Metabolites in gastrocnemius muscle of male C57BL/6 mice after rest or treadmill running at two times of the active phase (rows 1–261 of 522)

Gastrocnemius muscle was collected from male C57BL/6 mice that either rested or ran on a treadmill at moderate or high intensity. Sampling took place early (ZT14) or late (ZT22) in the dark phase, which is when mice are active. All conditions are pooled here to give an overall picture of the muscle's small-molecule content, measured by untargeted liquid chromatography–tandem mass spectrometry.

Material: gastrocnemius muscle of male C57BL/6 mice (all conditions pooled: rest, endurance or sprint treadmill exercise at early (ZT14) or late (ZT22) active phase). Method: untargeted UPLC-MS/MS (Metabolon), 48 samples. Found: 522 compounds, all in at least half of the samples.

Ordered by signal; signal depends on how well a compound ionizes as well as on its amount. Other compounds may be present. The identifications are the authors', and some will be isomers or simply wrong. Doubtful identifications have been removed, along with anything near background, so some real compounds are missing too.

  Creatine
  Lactic acid
  Malic acid
  Anserine
  Carnosine
  Taurine
  Palmitic acid
  Stearic acid
  CAR 2:0
  Carnitine
  Glutamine
  Glutamic acid
  Alanine
  Phosphate
  5-Aminovaleric acid betaine
  Proline
  Glucose
  Creatinine
  trans-4-Hydroxyproline
  Nicotinamide
  Oleic acid or Vaccenic acid
  Betaine
  PC 16:0_22:6
  PC 16:0_20:4
  Arginine
  Urea
  IMP
  Glycine
  Citrulline
  Isoleucine
  Phenylalanine
  Linoleic acid
  Leucine
  PC 16:0_18:2
  CAR 18:2 (tentative)
  Hypoxanthine
  CAR 18:1
  Lysine
  Glyceric acid
  CAR 16:0
  Methionine
  Valine
  Inosine
  Choline
  Threonine
  Aspartic acid
  Glutathione
  PC 16:0_18:1
  Fumaric acid
  Threonic acid
  Glycerophosphocholine
  Serine
  CAR 16:1 (tentative)
  Asparagine
  Glycerol 3-phosphate
  Arachidonic acid
  Citric acid
  N6,N6,N6-Trimethyllysine
  Deoxycarnitine
  2-Oxoglutaric acid
  CAR 14:0
  Tyrosine
  PC 16:0_16:1 (tentative)
  Erythronic acid (tentative)
  CAR 4:0
  MG 16:0
  Allantoin
  Pyruvic acid
  Pantothenic acid
  Phosphocholine
  Palmitoleic acid
  Tryptophan
  LPC 16:0
  Ornithine
  Pyroglutamic acid
  CAR 18:0
  myo-Inositol
  Phenol sulfate
  PC 16:0_16:0
  Docosahexaenoic acid
  Histamine
  3-Hydroxybutyrylcarnitine
  Galactonic acid
  PC 18:2_20:4 (tentative)
  SM 18:1;O2/18:0
  MG 18:1
  Gulonic acid (tentative)
  Ascorbic acid
  PC 16:0_20:3 (tentative)
  Maltotriose
  CAR 20:4
  Cer 18:1;O2/18:0 (tentative)
  Arachidic acid
  PC 18:2_18:2
  SM 34:1;O2
  MG 18:2
  Hippuric acid
  PC 18:1_18:2 (tentative)
  CAR 3:0
  N-Acetyltaurine
  CAR 18:3 (tentative)
  PC 18:0_20:4
  Trigonelline
  Ergothioneine
  Methyl phosphate
  Mannitol or Sorbitol
  FA 22:5
  Xylonic acid or Arabinonic acid
  UMP
  Ribonic acid
  FA 20:1
  LPC 18:0
  Isocitric acid
  2,4-Dihydroxybutanoic acid
  PC 18:0_22:6
  Maltose
  CAR 12:0
  AMP
  Nicotinic acid
  CAR 5:0
  2-Hydroxyglutaric acid
  FA 18:3
  Dimethylglycine
  Pipecolic acid
  5'-Methylthioadenosine
  FA 20:3
  Uridine
  PC 18:1_22:6 (tentative)
  Histidine
  N6-Methyllysine
  FA 22:4
  N-Acetylaspartic acid
  CAR 8:0
  Ribulonic acid
  PC 14:0_16:0
  Ribose 1-phosphate
  LPC 18:2
  CAR 18:1;OH
  alpha-Tocopherol
  PE 18:0_22:6 (tentative)
  2-Hydroxy-3-methylbutyric acid
  PG 16:0_18:1
  MG 22:6 (tentative)
  1-Methylhistamine
  Phosphoenolpyruvic acid
  3-Hydroxybutyric acid
  Dehydroascorbic acid
  CAR 20:2 (tentative)
  Glycerol
  CAR 16:0;OH
  PI 18:0_20:4
  Galactitol
  MG 20:4
  MG 16:1 (tentative)
  CAR 20:1 (tentative)
  p-Cresol sulfate
  FA 20:2
  3-Hydroxy-3-methylglutaric acid
  CAR 20:3 (tentative)
  Cholesterol
  LPC 20:4 (tentative)
  NAD+
  CAR 10:1
  Tricarballylic acid
  2,3-Dihydroxybutyric acid
  CAR 6:0
  Methionine sulfoxide
  CAR 12:1
  GMP
  2-Hydroxyisobutyric acid or 2-Hydroxybutyric acid
  ADMA or SDMA
  1,5-Anhydroglucitol
  Succinylcarnitine
  Orotic acid
  Adenosine
  Phosphocreatine
  Hypotaurine
  N-Acetylalanine
  Aconitic acid
  3-Ureidopropionic acid
  LPC 18:1
  Imidazolelactic acid
  3-Hydroxyisobutyric acid
  N-Acetylaspartylglutamic acid
  Stachydrine
  FA 16:2
  Cysteine
  4-Guanidinobutanoic acid
  CMP
  PC 14:0_20:4 (tentative)
  Urocanic acid
  2-Phosphoglyceric acid
  Deoxyuridine
  N6,N6-Dimethyllysine
  Phosphoethanolamine
  Xanthine
  Mannonic acid (tentative)
  Glycerophosphoglycerol
  N5-Acetylornithine
  Thioproline
  FA 14:1
  Glycerophosphoethanolamine
  PE 18:0_20:4
  Mannose 6-phosphate
  Phenylacetylglycine
  3-Phosphoglyceric acid
  Maleic acid
  3-Methyl-2-oxobutanoic acid
  N-Acetylserine
  PC 18:2_18:3 (tentative)
  FA 17:1
  Deoxycytidine
  Pantetheine 4'-phosphate
  UDP-N-acetylglucosamine or Galactosamine
  Orotidine
  N-Acetylneuraminic acid
  DG 16:0_18:2 (tentative)
  Guanidoacetic acid
  Glucose 6-phosphate
  Trimethylamine N-oxide
  N-Acetylthreonine
  Gluconic acid
  CAR 22:6 (tentative)
  PC 18:0_18:1
  PE 18:1_20:4 (tentative)
  FA 14:2 (tentative)
  DG 18:1_18:2
  Spermidine
  Xylulose 5-phosphate
  Succinic acid
  Palmitoylethanolamide
  CAR 10:0
  Sulfate (tentative)
  Acetylglycine
  1-Methylhistidine
  ADP-ribose
  Maltotetraose
  Ethylmalonic acid
  Xylitol or Arabitol
  Mannose
  Sarcosine
  CAR 17:0 (tentative)
  N-Acetylmethionine
  Indoxyl sulfate
  Heme
  CAR 3:0;DC
  LPC 16:0 (tentative)
  UDP-galactose
  4-Hydroxyphenyllactic acid
  Fructose 1,6-bisphosphate
  N1-Methyl-4-pyridone-3-carboxamide
  4-(Methylamino)butanoic acid
  DG 16:0_18:1 (tentative)
  Stearoyl ethanolamide
  Methylsuccinic acid
  CAR 15:0 (tentative)
  Tiglylcarnitine
  13-HODE or 9-HODE
  FA 19:1
  Fructose 6-phosphate
  2-Oxoglutaramic acid (tentative)

Creatine and lactic acid lead the list, followed by malic acid, the histidine dipeptides anserine and carnosine, and taurine, a pattern characteristic of skeletal muscle. Acetylcarnitine (CAR 2:0) and free carnitine also rank high, in keeping with the muscle's reliance on fatty-acid oxidation. The pool includes exercised animals, so exercise-sensitive metabolites such as lactate partly reflect that mix.